**Metabolites detected in developing rice grains (indica cv. 9311) at 7 days after flowering, negative-ion LC-MS**

Whole developing grains of the indica rice cultivar 9311 were collected from field-grown plants one week after flowering, when the endosperm is just beginning to fill. The grains were frozen, freeze-dried and ground, and a methanol extract was profiled by reverse-phase liquid chromatography with high-resolution mass spectrometry in negative ion mode. Compounds were annotated against spectral databases and literature on rice metabolites.

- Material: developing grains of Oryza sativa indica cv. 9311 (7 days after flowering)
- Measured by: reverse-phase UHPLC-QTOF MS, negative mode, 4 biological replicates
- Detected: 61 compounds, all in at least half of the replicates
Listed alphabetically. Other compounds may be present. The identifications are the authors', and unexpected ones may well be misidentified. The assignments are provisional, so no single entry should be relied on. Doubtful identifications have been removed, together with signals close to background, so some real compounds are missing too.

1-O-Feruloylglucose; 1-O-Sinapoyl-beta-D-glucose; 13-HODE or 9-HODE; 3'-AMP; 3-O-Feruloylquinic acid; 4-Hydroxycinnamic acid; 9-HOTrE; 9-HOTrE (tentative); Apigenin 6,8-di-C-arabinoside; Apigenin C-pentoside; Apigenin C-pentosyl-O-feruloylhexoside; Aspartic acid; Azelaic acid; Chrysoeriol 6-C-arabinoside-8-C-arabinoside; Chrysoeriol C-glucoside; Citric acid.
Ferulic acid; Gentisic acid; Gluconic acid; Glucose 6-phosphate; Glutamine; Glycerol 2-phosphate; Indole-3-carboxaldehyde; Isocitric acid; Isoorientin 2''-O-glucoside; Isoorientin C-hexoside C-hexoside; Isoscoparin 2''-(6-(E)-feruloylglucoside); Isoscoparin 2''-O-glucoside; Isovitexin; Kynurenic acid; Linolenic acid; LPA 16:0.
LPE 16:0; LPE 18:2; Luteolin 6-C-(2''-O-glucosyl)arabinoside; Luteolin 7-glucoside; Malic acid; N-Acetylglutamic acid; Oleic acid; Palmitic acid; Phenylalanine; Protocatechuic acid O-hexoside; Quinic acid; Salicylic acid 2-O-glucoside; Schaftoside; Sinapic acid; Succinic acid; Sucrose.
Swertisin; Tricin 4'-O-(erythro-beta-guaiacylglyceryl) ether; Tricin 4'-O-(erythro-beta-guaiacylglyceryl) ether 7''-O-glucoside; Tricin 4'-O-(erythro-beta-guaiacylglyceryl) ether 7-O-glucoside; Tricin 4'-O-(erythro-beta-guaiacylglyceryl) ether 9''-O-glucoside; Tricin 4'-O-(threo-beta-guaiacylglyceryl) ether; Tricin 4'-O-(threo-beta-guaiacylglyceryl) ether 7-O-glucoside; Tricin 7-neohesperidoside; Tricin 7-O-(6''-sinapoyl)glucoside; Tricin O-glucoside O-guaiacylglyceryl ether; Tyrosine; Uridine; Xylose.

The list mixes central metabolites such as malate, citrate, succinate, amino acids and sugar phosphates with a large set of grass flavonoids. These include C-glycosyl flavones such as schaftoside, isovitexin and isoorientin glycosides, and tricin with its guaiacylglyceryl-ether flavonolignans. Hydroxycinnamates such as ferulic and sinapic acids and their glucose esters are also present.